Ile-Thr

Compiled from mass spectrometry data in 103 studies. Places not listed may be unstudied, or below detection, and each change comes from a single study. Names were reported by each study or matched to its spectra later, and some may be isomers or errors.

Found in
  feces (Homo sapiens) [13 studies]
  feces (Mus musculus) [13 studies]
  cecal contents (Mus musculus) [6 studies]
  colon contents (Mus musculus) [6 studies]
  liver (Mus musculus) [3 studies]
  cecal contents (Rattus norvegicus) [3 studies]
  cecal contents (Gallus gallus) [2 studies]
  intestinal contents (Larimichthys crocea) [2 studies]
  feces (Rattus norvegicus) [2 studies]
  cultured cells (Staphylococcus aureus) [2 studies]
  intestinal contents (Acrossocheilus fasciatus) [1 study]
  salivary gland (Aedes aegypti) [1 study]
  cultured cells (Aeromonas veronii) [1 study]
  cultured cells (Alexandrium pacificum) [1 study]
  whole body (Anopheles coluzzii with Plasmodium falciparum) [1 study]
  hindgut (Apis mellifera) [1 study]
  abdomen (Apis mellifera) [1 study]
  hemolymph (Apis mellifera) [1 study]
  leaf (Arabidopsis thaliana) [1 study]
  leaf (Arabidopsis thaliana with Pseudomonas syringae) [1 study]
  fruiting body (Auricularia heimuer) [1 study]
  coelomic fluid (Azumapecten farreri) [1 study]
  cultured cells (Bacillus siamensis) [1 study]
  whole larva (Bombyx mori) [1 study]
  feces (Bos taurus) [1 study]
  tea infusion (Camellia sinensis) [1 study]
  skeletal muscle (Capra hircus) [1 study]
  liver (Capra hircus) [1 study]
  rumen fluid (Capra hircus) [1 study]
  seed (Chenopodium album) [1 study]
  seed (Chenopodium formosanum) [1 study]
  seed (Chenopodium quinoa) [1 study]
  hindgut (Cyprinus carpio) [1 study]
  hindgut (Cyprinus carpio with Aeromonas hydrophila) [1 study]
  liver (Eleutheronema tetradactylum) [1 study]
  intestine (Eleutheronema tetradactylum) [1 study]
  leaf (Glycine max) [1 study]
  root (Glycine max) [1 study]
  seed (Glycine max) [1 study]
  stem (Glycine max) [1 study]
  HCT116 cells (Homo sapiens) [1 study]
  stomach (Homo sapiens) [1 study]
  diabetic foot ulcer (Homo sapiens with Staphylococcus aureus) [1 study]
  left atrial appendage (Homo sapiens) [1 study]
  saliva (Homo sapiens) [1 study]
  cultured cells (Komagataella phaffii) [1 study]
  intestinal contents (Micropterus salmoides) [1 study]
  feces (Mus musculus with Romboutsia ilealis) [1 study]
  heart left ventricle (Mus musculus) [1 study]
  hepatocellular carcinoma (Mus musculus) [1 study]
  feces (Mus musculus with Limosilactobacillus fermentum) [1 study]
  gut contents (Mus musculus) [1 study]
  intestinal contents (Mus musculus) [1 study]
  intestinal contents (Mus musculus with Escherichia coli) [1 study]
  longissimus dorsi muscle (Oryctolagus cuniculus) [1 study]
  seedling shoot (Oryza sativa) [1 study]
  rumen fluid (Ovis aries) [1 study]
  feces (Ovis aries) [1 study]
  cultured cells (Proteus mirabilis) [1 study]
  cultured cells (Pseudomonas umsongensis) [1 study]
  cultured cells (Salmonella enterica) [1 study]
  intestine (Seriola dumerili) [1 study]
  intestinal contents (Siniperca chuatsi) [1 study]
  biceps femoris muscle (Sus scrofa) [1 study]
  mycelium (Verticillium dahliae) [1 study]
  facial skin (microbial community with Mus musculus) [1 study]
  fermented vegetable (microbial community with Brassica napus with Allium chrysanthum) [1 study]
  stinky tofu brine (microbial community with Glycine max) [1 study]

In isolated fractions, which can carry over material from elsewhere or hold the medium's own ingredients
  cultured cells, culture medium (Akkermansia muciniphila) [1 study]
  cell suspension culture, soluble fraction (Arabidopsis thaliana) [1 study]
  cultured cells, culture medium (Enterococcus faecium) [1 study]
  cultured cells, extracellular vesicles (Shewanella oneidensis) [1 study]

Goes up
  cecal contents of male C57BL/6J mice; high-fat diet vs normal chow, both under normal light/dark cycle: 6.9-fold (n=6)
  caecal contents of juvenile BALB/c mice; LPS+OVA airway inflammation vs PBS control, females: 2.6-fold (n=5)
  Huang Suan fermented vegetable made from young rapeseed pods and Allium chrysanthum; fermentation day 5 vs day 0: 2.6-fold (n=3)
  Huang Suan fermented vegetable made from young rapeseed pods and Allium chrysanthum; fermentation day 10 vs day 0: 3-fold (n=3)
  Huang Suan fermented vegetable made from young rapeseed pods and Allium chrysanthum; fermentation day 15 vs day 0: 3.3-fold (n=3)
  Huang Suan fermented vegetable made from young rapeseed pods and Allium chrysanthum; fermentation day 20 vs day 0: 3-fold (n=3)
  Changsha stinky tofu fermentation brine; 45 days vs 0 days of fermentation: 2.4-fold (n=6)

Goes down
  cecal contents of mice; intestinal Muc2 knockout vs wild type, both with cerulein-induced acute pancreatitis: 2.1-fold (n=5)
  caecal contents of male rats; chronic restraint stress vs no stress: 2.3-fold (n=6)
  stool of human infants vs stool of postpartum mothers; infants vs their mothers, 3 months postpartum: 5.8-fold (n=41)
  human stool; post-cholecystectomy diarrhea vs healthy: 2.3-fold (n=17)